Title: Plasma small molecules of healthy young men across fasting, meals, glucose and lipid loads, exercise and cold stress

The same healthy young men underwent six standardized physiological challenges spread over two 2-day study blocks: a 36-hour fast, a standardized liquid mixed meal, an oral glucose tolerance test, a physical activity test, an oral lipid tolerance test and a cold stress test. Blood plasma was sampled repeatedly during each challenge and profiled by untargeted liquid chromatography–tandem mass spectrometry. Levels are averaged over all sampling times within each challenge, so baseline and response phases are blended.

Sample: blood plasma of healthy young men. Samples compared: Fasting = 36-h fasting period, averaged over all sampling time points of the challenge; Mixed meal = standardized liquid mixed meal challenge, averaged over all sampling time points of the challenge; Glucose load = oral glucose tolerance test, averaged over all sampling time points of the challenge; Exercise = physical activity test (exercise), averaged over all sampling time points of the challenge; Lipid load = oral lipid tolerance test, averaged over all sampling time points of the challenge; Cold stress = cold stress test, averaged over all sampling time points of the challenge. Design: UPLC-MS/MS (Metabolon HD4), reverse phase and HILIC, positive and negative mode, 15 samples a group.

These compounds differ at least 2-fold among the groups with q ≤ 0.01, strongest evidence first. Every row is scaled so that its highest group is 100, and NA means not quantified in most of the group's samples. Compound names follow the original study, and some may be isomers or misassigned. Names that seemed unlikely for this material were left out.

Sucrose: Fasting = 5, Mixed meal = 100, Glucose load = 30, Exercise = 68, Lipid load = 66, Cold stress = 10; 7-Methylxanthine: Fasting = 12, Mixed meal = 93, Glucose load = 24, Exercise = 76, Lipid load = 100, Cold stress = 75; 2-Aminophenol sulfate: Fasting = 72, Mixed meal = 13, Glucose load = 100, Exercise = 36, Lipid load = 10, Cold stress = 3; Glycocholic acid: Fasting = 10, Mixed meal = 92, Glucose load = 51, Exercise = 36, Lipid load = 100, Cold stress = 26; Taurocholic acid: Fasting = 5, Mixed meal = 100, Glucose load = 34, Exercise = 25, Lipid load = 97, Cold stress = 19; Glycochenodeoxycholic acid: Fasting = 12, Mixed meal = 90, Glucose load = 47, Exercise = 48, Lipid load = 100, Cold stress = 30; S-Allylcysteine: Fasting = 100, Mixed meal = 15, Glucose load = 78, Exercise = 50, Lipid load = 11, Cold stress = 5; 3-Hydroxybutyric acid: Fasting = 100, Mixed meal = 52, Glucose load = 8, Exercise = 46, Lipid load = 47, Cold stress = 92; 3,7-Dimethyluric acid: Fasting = 12, Mixed meal = 100, Glucose load = 22, Exercise = 77, Lipid load = 96, Cold stress = 67; Acetoacetic acid: Fasting = 74, Mixed meal = 65, Glucose load = 10, Exercise = 31, Lipid load = 48, Cold stress = 100; 3-Methylxanthine: Fasting = 15, Mixed meal = 66, Glucose load = 21, Exercise = 64, Lipid load = 100, Cold stress = 82; Theobromine: Fasting = 16, Mixed meal = 97, Glucose load = 34, Exercise = 91, Lipid load = 100, Cold stress = 80; Hexanoylglycine: Fasting = 100, Mixed meal = 36, Glucose load = 10, Exercise = 63, Lipid load = 63, Cold stress = 96; 3-Hydroxybutyrylcarnitine: Fasting = 46, Mixed meal = 100, Glucose load = 14, Exercise = 21, Lipid load = 35, Cold stress = 68; 3-Hydroxy-3-methylglutaric acid: Fasting = 29, Mixed meal = 100, Glucose load = 41, Exercise = 47, Lipid load = 48, Cold stress = 37.
3-Hydroxysebacic acid: Fasting = 53, Mixed meal = 40, Glucose load = 3, Exercise = 34, Lipid load = 58, Cold stress = 100; N-Acetylalliin: Fasting = 97, Mixed meal = 35, Glucose load = 100, Exercise = 76, Lipid load = 30, Cold stress = 21; Glycolithocholic acid: Fasting = 8, Mixed meal = 100, Glucose load = 64, Exercise = 38, Lipid load = 89, Cold stress = 12; 3-Hydroxyoctanoic acid: Fasting = 56, Mixed meal = 61, Glucose load = 21, Exercise = 52, Lipid load = 84, Cold stress = 100; LPE 18:1 (tentative): Fasting = 35, Mixed meal = 77, Glucose load = 29, Exercise = 72, Lipid load = 90, Cold stress = 100; 3,4-Methyleneheptanoic acid: Fasting = 15, Mixed meal = 24, Glucose load = 10, Exercise = 28, Lipid load = 54, Cold stress = 100; Lauric acid: Fasting = 100, Mixed meal = 38, Glucose load = 26, Exercise = 71, Lipid load = 35, Cold stress = 62; Lanthionine: Fasting = 37, Mixed meal = 88, Glucose load = 41, Exercise = 100, Lipid load = 63, Cold stress = 60; 3-Hydroxypyridine sulfate: Fasting = 56, Mixed meal = 100, Glucose load = 68, Exercise = 62, Lipid load = 38, Cold stress = 13; Dopamine sulfate: Fasting = 35, Mixed meal = 100, Glucose load = 72, Exercise = 92, Lipid load = 72, Cold stress = 40; FA 12:1: Fasting = 100, Mixed meal = 35, Glucose load = 20, Exercise = 52, Lipid load = 32, Cold stress = 49; Taurodeoxycholic acid: Fasting = 7, Mixed meal = 100, Glucose load = 27, Exercise = 26, Lipid load = 94, Cold stress = 26; LPG 18:1 (tentative): Fasting = 19, Mixed meal = 100, Glucose load = 76, Exercise = 60, Lipid load = 93, Cold stress = 35; CAR 6:0;DC: Fasting = 54, Mixed meal = 100, Glucose load = 32, Exercise = 26, Lipid load = 47, Cold stress = 53; Piperine: Fasting = 81, Mixed meal = 39, Glucose load = 100, Exercise = 57, Lipid load = 13, Cold stress = 8.
2-Hydroxyoctanoic acid: Fasting = 35, Mixed meal = 100, Glucose load = 52, Exercise = 80, Lipid load = 86, Cold stress = 87; Glycerol: Fasting = 87, Mixed meal = 69, Glucose load = 36, Exercise = 100, Lipid load = 52, Cold stress = 72; Glycoursodeoxycholic acid: Fasting = 15, Mixed meal = 69, Glucose load = 36, Exercise = 44, Lipid load = 100, Cold stress = 41; Quinic acid: Fasting = 100, Mixed meal = 30, Glucose load = 88, Exercise = 52, Lipid load = 22, Cold stress = 19; 3-Hydroxydodecanoic acid: Fasting = 100, Mixed meal = 46, Glucose load = 22, Exercise = 75, Lipid load = 62, Cold stress = 90; gamma-CEHC: Fasting = 26, Mixed meal = 50, Glucose load = 37, Exercise = 54, Lipid load = 82, Cold stress = 100; Lactic acid: Fasting = 45, Mixed meal = 67, Glucose load = 53, Exercise = 100, Lipid load = 56, Cold stress = 48; 13-HODE or 9-HODE: Fasting = 100, Mixed meal = 29, Glucose load = 27, Exercise = 56, Lipid load = 28, Cold stress = 54; 3-Hydroxydecanoic acid: Fasting = 86, Mixed meal = 56, Glucose load = 25, Exercise = 66, Lipid load = 78, Cold stress = 100; Capric acid: Fasting = 100, Mixed meal = 48, Glucose load = 38, Exercise = 81, Lipid load = 52, Cold stress = 72; Indole-3-propionic acid: Fasting = 83, Mixed meal = 27, Glucose load = 100, Exercise = 85, Lipid load = 45, Cold stress = 34; 2-Aminobutyric acid: Fasting = 75, Mixed meal = 100, Glucose load = 51, Exercise = 46, Lipid load = 66, Cold stress = 76; Isovalerylglycine: Fasting = 29, Mixed meal = 100, Glucose load = 49, Exercise = 60, Lipid load = 52, Cold stress = 35; CAR 14:1 (tentative): Fasting = 86, Mixed meal = 90, Glucose load = 29, Exercise = 45, Lipid load = 74, Cold stress = 100; Tyramine O-sulfate: Fasting = 21, Mixed meal = 93, Glucose load = 59, Exercise = 100, Lipid load = 59, Cold stress = 30.
Hydantoin-5-propionic acid: Fasting = 33, Mixed meal = 100, Glucose load = 38, Exercise = 53, Lipid load = 42, Cold stress = 29; 16-Hydroxyhexadecanoic acid: Fasting = 100, Mixed meal = 60, Glucose load = 41, Exercise = 100, Lipid load = 55, Cold stress = 71; Glycohyocholic acid: Fasting = 17, Mixed meal = 71, Glucose load = 31, Exercise = 44, Lipid load = 100, Cold stress = 55; 2-Oxobutanoic acid: Fasting = 73, Mixed meal = 100, Glucose load = 43, Exercise = 47, Lipid load = 70, Cold stress = 82; Sebacic acid: Fasting = 98, Mixed meal = 100, Glucose load = 18, Exercise = 52, Lipid load = 80, Cold stress = 90; 3-Methylhistidine: Fasting = 100, Mixed meal = 33, Glucose load = 98, Exercise = 70, Lipid load = 43, Cold stress = 33; Catechol sulfate: Fasting = 48, Mixed meal = 33, Glucose load = 84, Exercise = 82, Lipid load = 100, Cold stress = 64; N-Oleoyl taurine: Fasting = 35, Mixed meal = 24, Glucose load = 12, Exercise = 22, Lipid load = 67, Cold stress = 100; Alliin: Fasting = 91, Mixed meal = 36, Glucose load = 100, Exercise = 65, Lipid load = 26, Cold stress = 22; 9,10-DiHOME: Fasting = 77, Mixed meal = 100, Glucose load = 34, Exercise = 71, Lipid load = 86, Cold stress = 74; Acetylglycine: Fasting = 92, Mixed meal = 56, Glucose load = 42, Exercise = 50, Lipid load = 74, Cold stress = 100; 4-Pyridoxic acid: Fasting = 45, Mixed meal = 93, Glucose load = 52, Exercise = 100, Lipid load = 86, Cold stress = 72; Trigonelline: Fasting = 100, Mixed meal = 38, Glucose load = 93, Exercise = 68, Lipid load = 36, Cold stress = 29; Tetradecanedioic acid: Fasting = 100, Mixed meal = 58, Glucose load = 26, Exercise = 58, Lipid load = 46, Cold stress = 53; 4-Vinylphenol sulfate: Fasting = 100, Mixed meal = 26, Glucose load = 84, Exercise = 68, Lipid load = 30, Cold stress = 18.
LPC 14:0 (tentative): Fasting = 94, Mixed meal = 47, Glucose load = 100, Exercise = 73, Lipid load = 51, Cold stress = 35; gamma-Glutamyl-2-aminobutyric acid: Fasting = 74, Mixed meal = 100, Glucose load = 58, Exercise = 48, Lipid load = 75, Cold stress = 83; 2-Hydroxybutyric acid: Fasting = 79, Mixed meal = 100, Glucose load = 45, Exercise = 60, Lipid load = 74, Cold stress = 90; Hexadecanedioic acid: Fasting = 100, Mixed meal = 76, Glucose load = 27, Exercise = 66, Lipid load = 62, Cold stress = 67; Suberic acid: Fasting = 70, Mixed meal = 100, Glucose load = 21, Exercise = 36, Lipid load = 90, Cold stress = 92; Azelaic acid: Fasting = 46, Mixed meal = 58, Glucose load = 33, Exercise = 43, Lipid load = 100, Cold stress = 56; Octadecanedioic acid: Fasting = 73, Mixed meal = 77, Glucose load = 33, Exercise = 52, Lipid load = 63, Cold stress = 100; Isobutyrylcarnitine: Fasting = 50, Mixed meal = 100, Glucose load = 67, Exercise = 78, Lipid load = 66, Cold stress = 46; Dodecanedioic acid: Fasting = 100, Mixed meal = 80, Glucose load = 29, Exercise = 56, Lipid load = 49, Cold stress = 53; N-Acetyl-3-methylhistidine (tentative): Fasting = 87, Mixed meal = 54, Glucose load = 81, Exercise = 100, Lipid load = 46, Cold stress = 38; Phe-Gly: Fasting = 33, Mixed meal = 100, Glucose load = 35, Exercise = 21, Lipid load = 44, Cold stress = 29; Sorbitol: Fasting = 74, Mixed meal = 71, Glucose load = 100, Exercise = 82, Lipid load = 56, Cold stress = 47; Pristanic acid: Fasting = 100, Mixed meal = 38, Glucose load = 38, Exercise = 62, Lipid load = 58, Cold stress = 75; 17-Methylstearic acid: Fasting = 100, Mixed meal = 44, Glucose load = 41, Exercise = 75, Lipid load = 58, Cold stress = 78; Oleoyl ethanolamide: Fasting = 100, Mixed meal = 52, Glucose load = 44, Exercise = 77, Lipid load = 74, Cold stress = 94.
Xanthosine: Fasting = 51, Mixed meal = 36, Glucose load = 33, Exercise = 100, Lipid load = 46, Cold stress = 40; Isobutyrylglycine: Fasting = 41, Mixed meal = 100, Glucose load = 61, Exercise = 75, Lipid load = 61, Cold stress = 47; LPC 14:0: Fasting = 95, Mixed meal = 49, Glucose load = 100, Exercise = 78, Lipid load = 56, Cold stress = 43; Guaiacol sulfate: Fasting = 51, Mixed meal = 42, Glucose load = 63, Exercise = 77, Lipid load = 100, Cold stress = 63; 4-Hydroxyhippuric acid: Fasting = 42, Mixed meal = 73, Glucose load = 100, Exercise = 69, Lipid load = 68, Cold stress = 40; Thymol sulfate: Fasting = 100, Mixed meal = 24, Glucose load = 69, Exercise = 47, Lipid load = 35, Cold stress = 25; 4-Guanidinobutanoic acid: Fasting = 65, Mixed meal = 100, Glucose load = 61, Exercise = 78, Lipid load = 58, Cold stress = 45; Phytanic acid: Fasting = 100, Mixed meal = 41, Glucose load = 52, Exercise = 46, Lipid load = 68, Cold stress = 67; 1-Methylnicotinamide: Fasting = 100, Mixed meal = 63, Glucose load = 66, Exercise = 41, Lipid load = 62, Cold stress = 66; N-Acetylcitrulline: Fasting = 40, Mixed meal = 100, Glucose load = 44, Exercise = 63, Lipid load = 32, Cold stress = 25; Hypoxanthine: Fasting = 50, Mixed meal = 44, Glucose load = 44, Exercise = 100, Lipid load = 48, Cold stress = 50; CAR 12:0: Fasting = 100, Mixed meal = 62, Glucose load = 36, Exercise = 40, Lipid load = 53, Cold stress = 72; CAR 10:0: Fasting = 100, Mixed meal = 84, Glucose load = 42, Exercise = 49, Lipid load = 92, Cold stress = 97; 2-Hydroxyphenylacetic acid: Fasting = 40, Mixed meal = 100, Glucose load = 61, Exercise = 76, Lipid load = 68, Cold stress = 44; Caffeine: Fasting = 46, Mixed meal = 100, Glucose load = 67, Exercise = 81, Lipid load = 54, Cold stress = 28.
CAR 8:0: Fasting = 100, Mixed meal = 82, Glucose load = 45, Exercise = 54, Lipid load = 89, Cold stress = 96; Xanthurenic acid: Fasting = 54, Mixed meal = 100, Glucose load = 55, Exercise = 68, Lipid load = 61, Cold stress = 46; Cinnamoylglycine: Fasting = 100, Mixed meal = 21, Glucose load = 54, Exercise = 84, Lipid load = 65, Cold stress = 72; Trimethylamine N-oxide: Fasting = 83, Mixed meal = 66, Glucose load = 100, Exercise = 74, Lipid load = 50, Cold stress = 46; 15-Methylpalmitic acid: Fasting = 100, Mixed meal = 41, Glucose load = 39, Exercise = 72, Lipid load = 52, Cold stress = 87; Taurocholenate sulfate: Fasting = 58, Mixed meal = 100, Glucose load = 45, Exercise = 56, Lipid load = 75, Cold stress = 68; N-Acetylkynurenine: Fasting = 59, Mixed meal = 100, Glucose load = 77, Exercise = 69, Lipid load = 73, Cold stress = 42; Chenodeoxycholic acid: Fasting = 21, Mixed meal = 100, Glucose load = 89, Exercise = 71, Lipid load = 90, Cold stress = 57; 1,3-Dimethyluric acid: Fasting = 84, Mixed meal = 37, Glucose load = 100, Exercise = 99, Lipid load = 46, Cold stress = 28; Hippuric acid: Fasting = 74, Mixed meal = 53, Glucose load = 100, Exercise = 78, Lipid load = 57, Cold stress = 44; gamma-Tocopherol or beta-Tocopherol: Fasting = 40, Mixed meal = 66, Glucose load = 51, Exercise = 58, Lipid load = 76, Cold stress = 100; Glycochenodeoxycholic acid glucuronide: Fasting = 38, Mixed meal = 80, Glucose load = 50, Exercise = 100, Lipid load = 89, Cold stress = 81; Palmitoylcholine: Fasting = 80, Mixed meal = 53, Glucose load = 100, Exercise = 40, Lipid load = 80, Cold stress = 74; 3-Hydroxyhippuric acid: Fasting = 62, Mixed meal = 29, Glucose load = 100, Exercise = 60, Lipid load = 58, Cold stress = 43; 7-Hydroxyindole sulfate: Fasting = 31, Mixed meal = 89, Glucose load = 81, Exercise = 100, Lipid load = 26, Cold stress = 28.
4-Hydroxyphenylpyruvic acid: Fasting = 47, Mixed meal = 100, Glucose load = 47, Exercise = 63, Lipid load = 55, Cold stress = 59; 1-Methyluric acid: Fasting = 100, Mixed meal = 57, Glucose load = 80, Exercise = 69, Lipid load = 50, Cold stress = 32; Taurolithocholic acid 3-sulfate: Fasting = 33, Mixed meal = 100, Glucose load = 42, Exercise = 58, Lipid load = 77, Cold stress = 68; Biliverdin: Fasting = 100, Mixed meal = 83, Glucose load = 81, Exercise = 56, Lipid load = 66, Cold stress = 35; Cholic acid: Fasting = 43, Mixed meal = 86, Glucose load = 100, Exercise = 69, Lipid load = 74, Cold stress = 45; Theophylline: Fasting = 100, Mixed meal = 49, Glucose load = 85, Exercise = 68, Lipid load = 52, Cold stress = 41; Deoxycholic acid: Fasting = 44, Mixed meal = 86, Glucose load = 70, Exercise = 99, Lipid load = 100, Cold stress = 44; Methyl glucopyranoside: Fasting = 74, Mixed meal = 37, Glucose load = 100, Exercise = 84, Lipid load = 65, Cold stress = 60; Dihydroferulic acid: Fasting = 60, Mixed meal = 40, Glucose load = 100, Exercise = 65, Lipid load = 48, Cold stress = 52; Anthranilic acid: Fasting = 81, Mixed meal = 36, Glucose load = 39, Exercise = 76, Lipid load = 62, Cold stress = 100; Bilirubin: Fasting = 100, Mixed meal = 89, Glucose load = 81, Exercise = 59, Lipid load = 69, Cold stress = 41; Hydrocinnamic acid: Fasting = 51, Mixed meal = 42, Glucose load = 100, Exercise = 51, Lipid load = 63, Cold stress = 43; Bilirubin (tentative): Fasting = 100, Mixed meal = 85, Glucose load = 60, Exercise = 53, Lipid load = 62, Cold stress = 46; Paraxanthine: Fasting = 68, Mixed meal = 73, Glucose load = 100, Exercise = 80, Lipid load = 64, Cold stress = 47; N2,N5-Diacetylornithine: Fasting = 75, Mixed meal = 78, Glucose load = 100, Exercise = 87, Lipid load = 67, Cold stress = 50.

The ketone bodies 3-hydroxybutyric acid and acetoacetic acid are highest during fasting and cold stress and lowest after the glucose load. Glycine- and taurine-conjugated bile acids such as glycocholic and taurocholic acid peak with the mixed meal and the lipid load, while cocoa-derived theobromine and its metabolites such as 7-methylxanthine are lowest during fasting. Because the challenges were applied in sequence on different days and at different times of day, some differences, such as the garlic-derived S-allylcysteine being highest during fasting, may reflect foods eaten before a study block rather than the challenge itself.